# 1-Methylimidazoleacetic acid

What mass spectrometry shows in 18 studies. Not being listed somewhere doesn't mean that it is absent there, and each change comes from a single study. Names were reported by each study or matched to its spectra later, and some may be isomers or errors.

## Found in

• blood plasma (Homo sapiens); 3 studies
• blood serum (Homo sapiens); 2 studies
• liver (Homo sapiens); 1 study
• feces (Homo sapiens); 1 study
• bronchial epithelial lining fluid (Homo sapiens); 1 study
• sputum (Homo sapiens); 1 study
• urine (Homo sapiens); 1 study
• MCF-7 cells (Homo sapiens); 1 study
• MDA-MB-231 cells (Homo sapiens); 1 study
• blood serum (Mus musculus); 1 study
• blood plasma (Mus musculus); 1 study
• feces (Mus musculus); 1 study
• stomach (Mus musculus); 1 study
• cerebral cortex (Mus musculus); 1 study
• embryonic fibroblasts (Mus musculus); 1 study
• heart (Mus musculus); 1 study
• quadriceps muscle (Mus musculus); 1 study
• cervix (Sus scrofa); 1 study
• endometrium (Sus scrofa); 1 study
• facial skin (microbial community with Mus musculus); 1 study